8-Hydroxyoctanoic acid

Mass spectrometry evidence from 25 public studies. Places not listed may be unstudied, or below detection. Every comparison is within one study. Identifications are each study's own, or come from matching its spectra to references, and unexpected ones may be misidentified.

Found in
blood serum (Homo sapiens) | 4 studies
blood serum (Mus musculus) | 4 studies
feces (Homo sapiens) | 3 studies
blood plasma (Homo sapiens) | 2 studies
liver (Mus musculus) | 2 studies
feces (Felis catus) | 1 study
saliva (Homo sapiens) | 1 study
H1792 cells (Homo sapiens) | 1 study
colostrum (Homo sapiens) | 1 study
pancreas (Homo sapiens) | 1 study
blood plasma (Mus musculus) | 1 study
epididymal white adipose tissue (Mus musculus) | 1 study
quadriceps muscle (Mus musculus) | 1 study
feces (Mus musculus) | 1 study
cecal content (Rattus norvegicus) | 1 study
heart (Sus scrofa) | 1 study
supragingival dental plaque (microbial community with Homo sapiens) | 1 study

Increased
calorie restriction (fasted overnight) vs ad libitum feeding (not fasted) [blood serum of 87-week-old female C57BL/6J mice]: 1.9-fold (n=8)
calorie restriction in two meals (fasted overnight) vs ad libitum feeding (not fasted) [blood serum of 87-week-old female C57BL/6J mice]: 1.7-fold (n=8)
4 h time-restricted feeding (fasted overnight) vs ad libitum feeding (not fasted) [blood serum of 87-week-old female C57BL/6J mice]: 1.9-fold (n=7)
8 h time-restricted feeding (fasted overnight) vs ad libitum feeding (not fasted) [blood serum of 87-week-old female C57BL/6J mice]: 1.8-fold (n=7)